**PE 18:0_18:0**

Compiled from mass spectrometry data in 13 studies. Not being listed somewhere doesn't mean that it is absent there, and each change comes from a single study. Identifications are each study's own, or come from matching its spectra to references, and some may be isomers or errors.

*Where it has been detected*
• HEK293T cells (Homo sapiens): 1 study
• HCT116 cells (Homo sapiens): 1 study
• colorectal tumor (Homo sapiens): 1 study
• HEC-1-B cells (Homo sapiens): 1 study
• HepG2 cells (Homo sapiens): 1 study
• breast cancer cell lines (Homo sapiens): 1 study
• cancer-associated adipocytes (Mus musculus): 1 study
• heart (Mus musculus): 1 study
• skin wound (Mus musculus): 1 study
• milk (Mus musculus): 1 study
• colon contents (Mus musculus): 1 study
• colon contents (Mus musculus with Toxoplasma gondii): 1 study
• brain (Mus musculus): 1 study
• blubber (Tursiops truncatus): 1 study